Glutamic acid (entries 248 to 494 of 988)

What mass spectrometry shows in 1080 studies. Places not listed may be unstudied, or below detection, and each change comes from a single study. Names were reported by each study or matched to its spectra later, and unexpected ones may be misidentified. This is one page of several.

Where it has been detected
muscle (Drosophila melanogaster); 1 study
cultured cells (Dunaliella sp.); 1 study
brain (Eleutheronema tetradactylum); 1 study
intestine (Eleutheronema tetradactylum); 1 study
epidermis (Epinephelus fuscoguttatus x Epinephelus lanceolatus); 1 study
milk (Equus asinus); 1 study
blood plasma (Equus caballus); 1 study
milk (Equus caballus); 1 study
floral nectar (Eriobotrya japonica); 1 study
honey (Eriobotrya japonica); 1 study
cultured cells (Euglena gracilis); 1 study
feces (Felis catus); 1 study
leaf (Festuca rubra); 1 study
fine root (Festuca rubra); 1 study
cultured cells (Fistulifera pelliculosa); 1 study
root (Fragaria x ananassa); 1 study
fruit (Fragaria x ananassa); 1 study
fruit (Fragaria × ananassa); 1 study
mycelium (Fusarium oxysporum); 1 study
leaf (Galium mollugo); 1 study
fine root (Galium mollugo); 1 study
lung (Gallus gallus); 1 study
lung (Gallus gallus with Avian orthoavulavirus 1); 1 study
blood plasma (Gallus gallus); 1 study
blood plasma (Gallus gallus with Mycoplasma synoviae); 1 study
seminal plasma (Gallus gallus); 1 study
cecum (Gallus gallus); 1 study
jejunal contents (Gallus gallus); 1 study
feces (Gallus gallus); 1 study
liver (Gallus gallus); 1 study
subcutaneous adipose tissue (Gallus gallus domesticus); 1 study
fruit peel (Garcinia mangostana); 1 study
fruit flesh (Garcinia mangostana); 1 study
tuber (Gastrodia elata with Heyndrickxia coagulans); 1 study
cultured cells (Gephyrocapsa oceanica); 1 study
leaf (Geranium pratense); 1 study
fine root (Geranium pratense); 1 study
trophozoites (Giardia duodenalis); 1 study
trophozoites (Giardia duodenalis with Giardia lamblia virus); 1 study
leaf (Ginkgo biloba); 1 study
mycelium (Glomerella cingulata); 1 study
hypocotyl (Glycine max with Rhizoctonia solani); 1 study
tempeh (Glycine max with Rhizopus sp.); 1 study
leaf (Glycine max); 1 study
seed (Glycine max); 1 study
stem (Glycine max); 1 study
leaf (Glycine soja); 1 study
root (Glycine soja); 1 study
cultured cells (Hannaella zeae); 1 study
cultured cells (Helicobacter pylori); 1 study
peripheral blood mononuclear cells (Homo sapiens); 1 study
erythroblasts (Homo sapiens); 1 study
SiHa cells (Homo sapiens); 1 study
liver (Homo sapiens); 1 study
iPSC-derived cardiomyocytes (Homo sapiens); 1 study
HONE-1 cells (Homo sapiens); 1 study
HL-60 cells (Homo sapiens); 1 study
T47D cells (Homo sapiens); 1 study
MT-4 cells (Homo sapiens); 1 study
myometrium (Homo sapiens); 1 study
HAP1 cells (Homo sapiens); 1 study
colorectal tumor (Homo sapiens); 1 study
carotid atherosclerotic plaque (Homo sapiens); 1 study
granulosa cells (Homo sapiens); 1 study
KGN cells (Homo sapiens); 1 study
NCI-H28 cells (Homo sapiens); 1 study
bronchoalveolar lavage fluid (Homo sapiens with Mycoplasma pneumoniae); 1 study
iPSC-derived neural cells (Homo sapiens); 1 study
vagina (Homo sapiens); 1 study
brain organoids (Homo sapiens); 1 study
HCT116 cells (Homo sapiens); 1 study
Huh7 cells (Homo sapiens); 1 study
H1792 cells (Homo sapiens); 1 study
bronchoalveolar lavage fluid (Homo sapiens); 1 study
colostrum (Homo sapiens); 1 study
HK-2 cells (Homo sapiens); 1 study
engineered heart tissue (Homo sapiens); 1 study
endometrial cancer cells (Homo sapiens); 1 study
stomach (Homo sapiens); 1 study
diabetic foot ulcer (Homo sapiens with Staphylococcus aureus); 1 study
THLE-2 cells (Homo sapiens); 1 study
RPTEC/TERT1 cells (Homo sapiens); 1 study
SK-OV-3 cells (Homo sapiens); 1 study
cerebrospinal fluid (Homo sapiens); 1 study
monocytes (Homo sapiens); 1 study
CD14+ monocytes (Homo sapiens); 1 study
thrombus (Homo sapiens); 1 study
adipose tissue (Homo sapiens); 1 study
skin fibroblasts (Homo sapiens); 1 study
tear fluid (Homo sapiens); 1 study
platelets (Homo sapiens); 1 study
A549 cells (Homo sapiens with Alphainfluenzavirus influenzae); 1 study
glioma cells (Homo sapiens); 1 study
pluripotent stem cells (Homo sapiens); 1 study
definitive endoderm (Homo sapiens); 1 study
kidney (Homo sapiens); 1 study
biliary organoids (Homo sapiens); 1 study
Hep3B cells (Homo sapiens); 1 study
podocytes (Homo sapiens); 1 study
SH-SY5Y cells (Homo sapiens); 1 study
gastric cancer cell lines (Homo sapiens); 1 study
AGS cells (Homo sapiens with Helicobacter pylori); 1 study
AGS cells (Homo sapiens with Helicobacter pylori with Latilactobacillus sakei); 1 study
corneal epithelial cells (Homo sapiens); 1 study
corneal epithelial cells (Homo sapiens with Panax notoginseng); 1 study
A2780/DDP cells (Homo sapiens); 1 study
H1975 cells (Homo sapiens); 1 study
breast (Homo sapiens); 1 study
bronchial epithelial lining fluid (Homo sapiens); 1 study
Ramos cells (Homo sapiens); 1 study
ARPE-19 cells (Homo sapiens); 1 study
B cells (Homo sapiens); 1 study
B cells (Homo sapiens with Human gammaherpesvirus 4); 1 study
PC-3M cells (Homo sapiens); 1 study
ciPTEC cells (Homo sapiens); 1 study
sweat (Homo sapiens); 1 study
Calu-3 cells (Homo sapiens); 1 study
patient-derived xenograft tumor (Homo sapiens with Mus musculus); 1 study
breast tumor (Homo sapiens); 1 study
meconium (Homo sapiens); 1 study
leukocytes (Homo sapiens); 1 study
HepaRG cells (Homo sapiens); 1 study
hepatocytes (Homo sapiens); 1 study
blood plasma (Homo sapiens with Trypanosoma brucei); 1 study
U-87 MG cells (Homo sapiens); 1 study
U-373MG cells (Homo sapiens); 1 study
MIA PaCa-2 cells (Homo sapiens); 1 study
uterine fluid (Homo sapiens); 1 study
SCC13 cells (Homo sapiens); 1 study
semen (Homo sapiens); 1 study
MCF-7 cells (Homo sapiens); 1 study
HSC-3 cells (Homo sapiens); 1 study
ciPTEC-14.4 cells (Homo sapiens); 1 study
NCI-H295R cells (Homo sapiens); 1 study
activated T cells (Homo sapiens); 1 study
milk (Homo sapiens); 1 study
skeletal muscle (Homo sapiens); 1 study
glioblastoma xenograft (Homo sapiens with Mus musculus); 1 study
umbilical vein endothelial cells (Homo sapiens); 1 study
nasal mucus (Homo sapiens); 1 study
neuroepithelial stem cells (Homo sapiens); 1 study
H9 embryonic stem cells (Homo sapiens); 1 study
MOLT-16 cells (Homo sapiens); 1 study
regulatory T cells (Homo sapiens); 1 study
ascending aorta (Homo sapiens); 1 study
colorectum (Homo sapiens); 1 study
OVCAR-8 cells (Homo sapiens); 1 study
786-O cells (Homo sapiens); 1 study
lung (Homo sapiens); 1 study
in vitro-differentiated adipocytes (Homo sapiens); 1 study
pancreas (Homo sapiens); 1 study
Panc 10.05 cells (Homo sapiens); 1 study
leaf (Hordeum vulgare); 1 study
grain (Hordeum vulgare); 1 study
ISE6 cells (Ixodes scapularis); 1 study
ISE6 cells (Ixodes scapularis with Anaplasma phagocytophilum); 1 study
ISE6 cells (Ixodes scapularis with Borrelia burgdorferi); 1 study
ISE6 cells (Ixodes scapularis with Rickettsia buchneri); 1 study
leaf (Kandelia obovata); 1 study
mycelium (Kitasatospora aureofaciens); 1 study
leaf (Knautia arvensis); 1 study
fine root (Knautia arvensis); 1 study
cultured cells (Komagataella phaffii); 1 study
cultured cells (Lactiplantibacillus plantarum); 1 study
fermented milk (Lactococcus lactis with Bos taurus); 1 study
whey (Lactococcus lactis with Bos taurus); 1 study
leaf (Lathyrus pratensis); 1 study
fine root (Lathyrus pratensis); 1 study
shoot (Lavandula angustifolia); 1 study
promastigotes (Leishmania lainsoni); 1 study
axenic amastigotes (Leishmania lainsoni); 1 study
whole plant (Lemna aequinoctialis); 1 study
aerial parts (Limoniastrum monopetalum); 1 study
shoot (Lotus burttii); 1 study
shoot (Lotus corniculatus); 1 study
leaf (Lotus corniculatus); 1 study
fine root (Lotus corniculatus); 1 study
shoot (Lotus creticus); 1 study
shoot (Lotus filicaulis); 1 study
shoot (Lotus tenuis); 1 study
shoot (Lotus uliginosus); 1 study
bud (Lycium barbarum); 1 study
forewing (Lycorma delicatula); 1 study
anterior insular cortex (Macaca fascicularis); 1 study
parietal cortex (Macaca fascicularis); 1 study
primary visual cortex (Macaca fascicularis); 1 study
blood plasma (Macaca fascicularis with Plasmodium knowlesi); 1 study
bone marrow plasma (Macaca fascicularis with Plasmodium knowlesi); 1 study
blood plasma (Macaca mulatta with Plasmodium coatneyi); 1 study
bone marrow plasma (Macaca mulatta with Plasmodium knowlesi); 1 study
hepatopancreas (Macrobrachium nipponense); 1 study
hemolymph (Macrobrachium rosenbergii); 1 study
flower bud (Malus domestica); 1 study
feces (Manis javanica with Manis pentadactyla); 1 study
root (Medicago sativa); 1 study
leaf (Medicago sativa); 1 study
seed (Medicago truncatula); 1 study
leaf (Medicago x varia); 1 study
fine root (Medicago x varia); 1 study
cultured cells (Mesotaenium endlicherianum); 1 study
cultured cells (Micromonas pusilla); 1 study
intestinal contents (Micropterus salmoides); 1 study
root (Monochasma savatieri); 1 study
blood serum (Moschus berezovskii); 1 study
acute myeloid leukemia cells (Mus musculus); 1 study
glioblastoma (Mus musculus); 1 study
chondrocytes (Mus musculus); 1 study
LSK cells (Mus musculus); 1 study
duodenal contents (Mus musculus); 1 study
jejunal contents (Mus musculus); 1 study
ileal contents (Mus musculus); 1 study
feces (Mus musculus with Romboutsia ilealis); 1 study
enthesis interstitial fluid (Mus musculus); 1 study
lung (Mus musculus with Aspergillus fumigatus); 1 study
brown adipocytes (Mus musculus); 1 study
sperm (Mus musculus); 1 study
skin (Mus musculus); 1 study
blood (Mus musculus); 1 study
dorsal skin (Mus musculus); 1 study
B16 cells (Mus musculus); 1 study
C2C12 cells (Mus musculus); 1 study
oral squamous cell carcinoma (Mus musculus); 1 study
femur (Mus musculus); 1 study
heart left ventricle (Mus musculus); 1 study
group 2 innate lymphoid cells (Mus musculus); 1 study
eosinophils (Mus musculus); 1 study
feces (Mus musculus with Rhizopus microsporus); 1 study
Kupffer cells (Mus musculus); 1 study
mammary tumor (Mus musculus); 1 study
jejunum (Mus musculus); 1 study
medial prefrontal cortex (Mus musculus); 1 study
BV-2 cells (Mus musculus); 1 study
frontal lobe (Mus musculus); 1 study
feces (Mus musculus with Limosilactobacillus fermentum); 1 study
4T1 tumor (Mus musculus); 1 study
MSIE cells (Mus musculus); 1 study
feces (Mus musculus with Saccharomyces boulardii); 1 study
MC3T3-E1 cells (Mus musculus); 1 study
mammary epithelial organoids (Mus musculus); 1 study
CD4+ T cells (Mus musculus); 1 study
subcutaneous adipose tissue (Mus musculus); 1 study
proximal tubular epithelial cells (Mus musculus); 1 study
colonic contents (Mus musculus); 1 study
J2 macrophages (Mus musculus); 1 study
J2 macrophages (Mus musculus with Cowpox virus); 1 study
gut contents (Mus musculus); 1 study
intestinal contents (Mus musculus with Escherichia coli); 1 study